== Metabolites of healthy mouse lung tissue by negative-mode LC-MS ==

Whole lungs were taken from control mice that received PBS in place of both a gut bacterium (Lactobacillus johnsonii) and bacterial endotoxin. The study as a whole asked how the bacterium affects endotoxin-induced acute lung injury. Lung extracts were surveyed by untargeted reversed-phase LC-MS in negative ion mode.

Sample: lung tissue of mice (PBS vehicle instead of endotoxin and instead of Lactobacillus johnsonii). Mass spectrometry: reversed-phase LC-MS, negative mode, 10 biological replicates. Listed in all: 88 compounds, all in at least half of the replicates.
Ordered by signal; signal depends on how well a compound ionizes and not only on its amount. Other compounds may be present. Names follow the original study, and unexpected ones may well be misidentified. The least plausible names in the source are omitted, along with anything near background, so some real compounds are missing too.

1. LPC 16:0
2. 6-keto-Prostaglandin F1alpha
3. Cysteine-glutathione disulfide
4. Malic acid
5. Xanthine
6. PC 16:0_20:4
7. LPE 18:0
8. Pyroglutamic acid
9. LPE 22:6
10. LPE 20:4
11. Citric acid
12. LPC 18:2
13. 13-HODE
14. Uridine
15. Aspartic acid
16. LPE 18:1
17. Xanthosine
18. LPC 22:6
19. LPC 20:4
20. CMP
21. PE P-16:0/20:4
22. LPE 18:2
23. PE P-16:0/22:6
24. PS 18:0_20:4
25. PC 18:0_20:4
26. N-Glycolylneuraminic acid
27. gamma-Glu-Glu
28. LPI 16:0
29. N-Acetylglucosamine 6-phosphate
30. PC 18:0_18:2
31. PS 18:0_22:6
32. Galactose
33. PC 16:1_18:2
34. UDP-N-acetylglucosamine
35. PC 16:0_20:5
36. PE 18:0_20:4
37. LPI 18:1
38. PC 14:0_16:1
39. gamma-Glu-Leu
40. ADP
41. 3-Hydroxybutyric acid
42. N-Acetylalanine
43. PE 16:0_22:6
44. Tryptophan
45. ATP
46. Indoxyl sulfate
47. LPE 16:1
48. PS 18:0_18:1
49. UDP-glucose
50. UMP
51. IMP
52. 12,13-DiHOME
53. gamma-Glu-Phe
54. PS 18:0_18:2
55. PE 16:0_18:2
56. gamma-Glu-Gly
57. PE P-16:0/22:4
58. PS 18:0_22:4
59. PC P-16:0/20:4
60. PS 18:0_22:5
61. Allantoin
62. CMP-N-acetylneuraminic acid
63. Riboflavin
64. PE 18:1_22:6
65. Glyceric acid
66. Asparagine
67. N-Acetylaspartylglutamic acid
68. PE O-18:1/20:4
69. Arginine
70. PC 18:0_22:6
71. Cytidine
72. GDP
73. PE 18:1_18:2
74. Citrulline
75. Glycerol 3-phosphate
76. Glutaric acid
77. Deoxyuridine
78. CDP-ethanolamine
79. gamma-Glu-Val
80. Deoxyinosine
81. PE 18:2_22:6
82. CMP-N-glycoloylneuraminic acid
83. Guanosine
84. Deoxycytidine
85. p-Cresol sulfate
86. PC O-16:0_18:2
87. 1-Methyluric acid
88. Orotic acid

Lysophosphatidylcholines and lysophosphatidylethanolamines rank near the top alongside 6-keto-prostaglandin F1α, the stable breakdown product of prostacyclin, which lung vasculature produces in quantity. The list also holds nucleotides, TCA-cycle acids and gut-microbe-derived sulfates such as indoxyl sulfate and p-cresol sulfate, which reach the lung through the circulation. Lung is rich in blood, so some of these compounds come from plasma rather than lung cells.